Free fatty acids and oxylipins in the buffer around resting washed human platelets

Washed platelets from healthy human donors were kept unstimulated for 5 minutes in Tyrode-HEPES buffer and then centrifuged. The cell-free supernatant was analysed with a targeted LC-MRM assay for free polyunsaturated fatty acids and their oxidised derivatives.

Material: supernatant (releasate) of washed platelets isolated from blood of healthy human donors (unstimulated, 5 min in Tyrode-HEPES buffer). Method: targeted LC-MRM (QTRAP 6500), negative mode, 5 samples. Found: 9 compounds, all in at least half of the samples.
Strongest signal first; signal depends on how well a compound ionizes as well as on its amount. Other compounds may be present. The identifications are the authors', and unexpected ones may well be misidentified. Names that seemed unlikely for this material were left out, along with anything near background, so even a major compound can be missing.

1. Docosahexaenoic acid
2. EPA
3. Arachidonic acid
4. 12-HHTrE
5. 12-HETE
6. TXB2
7. 13-HODE
8. 9-HODE
9. 12-HEPE

Docosahexaenoic acid gives the strongest signal, followed by EPA and arachidonic acid. Free fatty acids in the buffer may partly come from plasma carried over during washing. Smaller signals come from thromboxane-pathway products (12-HHTrE, TXB2) and from 12-HETE.